Metabolites in seminal plasma of healthy men, negative-mode LC-MS

Seminal plasma is the fluid part of semen. It is made mainly by the seminal vesicles and prostate, with a smaller contribution from the epididymis. Samples from healthy men, who were controls in a study of hypogonadotropic hypogonadism, were profiled by untargeted reverse-phase LC-MS in negative ion mode.

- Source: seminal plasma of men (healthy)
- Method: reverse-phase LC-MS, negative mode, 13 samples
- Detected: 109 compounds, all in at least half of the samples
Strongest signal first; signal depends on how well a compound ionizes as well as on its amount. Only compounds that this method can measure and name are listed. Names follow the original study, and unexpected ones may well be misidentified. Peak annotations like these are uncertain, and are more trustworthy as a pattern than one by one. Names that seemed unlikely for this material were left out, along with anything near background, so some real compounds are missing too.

1. Palmitic acid
2. Cholesterol sulfate
3. Citric acid
4. Pseudouridine
5. Prostaglandin E2
6. Prostaglandin E1
7. LPE 18:0
8. PE P-16:0/22:6
9. Leucine
10. Tyrosine
11. Dehydroepiandrosterone sulfate
12. LPE 16:0
13. Arachidic acid
14. Oleic acid
15. Glutamine
16. Sorbitol
17. PE 16:0_18:1
18. gamma-Glu-Glu
19. myo-Inositol
20. LPE 18:1
21. PE 18:0_18:2
22. Glycerophosphoethanolamine
23. PS 18:0_18:1
24. Threonic acid
25. Fructose
26. HexCer 18:1;O2/16:0
27. Lactic acid
28. Myristic acid
29. PS 18:0_22:6
30. Taurine
31. Phenylalanine
32. Heptadecanoic acid
33. Threonine
34. Xanthine
35. Pyroglutamic acid
36. Glucuronic acid
37. Histidine
38. SM 34:1;O2
39. PI 38:4
40. Indoxyl sulfate
41. Serine
42. Behenic acid
43. 3-Methyl-2-oxobutanoic acid
44. PS 18:0_20:4
45. PE 16:0_18:2
46. Palmitoleic acid
47. Glycerophosphocholine
48. Asparagine
49. Linoleic acid
50. Valine
51. Orotic acid
52. Arg-Leu
53. Uric acid
54. Guanosine
55. PI 36:2
56. Capric acid
57. N-Acetylneuraminic acid
58. PS 38:6
59. FA 20:1
60. Inosine
61. Glycerophosphoric acid
62. Malic acid
63. PI 36:4
64. Benzoic acid
65. Aspartic acid
66. Gluconic acid
67. PI 40:6
68. Cytidine
69. PI 34:2
70. PI 38:6
71. Phenylacetylglutamine
72. 3-Hydroxyisovaleric acid
73. Hippuric acid
74. 2-Hydroxyglutaric acid
75. 1,5-Anhydroglucitol
76. Pregnenolone sulfate
77. gamma-Glu-Tyr
78. Isobutyrylglycine
79. Proline
80. SM 42:2;O2
81. Ala-Pro
82. 1-Methylxanthine
83. 2-Hydroxybutyric acid
84. Cer 18:1;O2/18:0
85. Phenyllactic acid
86. Succinic acid
87. EPA
88. Theophylline
89. Tryptophan
90. gamma-Glu-Leu
91. Gly-Pro
92. Hydroxyisocaproic acid
93. Glyceric acid
94. SM 38:1;O2
95. 2-Oxoadipic acid
96. LPC 16:0
97. SM 40:2;O2
98. gamma-Glu-Phe
99. Acetylglycine
100. N-Acetylglutamine
101. 1,7-Dimethyluric acid
102. UDP-N-acetylglucosamine
103. N6-Acetyllysine
104. alpha-Tocopherol
105. Kynurenic acid
106. UMP
107. LPA 18:0
108. N-Acetylaspartic acid
109. Isovalerylglycine

Citric acid, which comes mainly from the prostate, ranks high, as do prostaglandins E2 and E1, fructose and sorbitol, which are typical seminal vesicle products. Cholesterol sulfate, which helps stabilise sperm membranes, is the second most intense compound after palmitic acid. Phospholipids carrying polyunsaturated chains, such as PE P-16:0/22:6 and several PS and PI species, are also detected.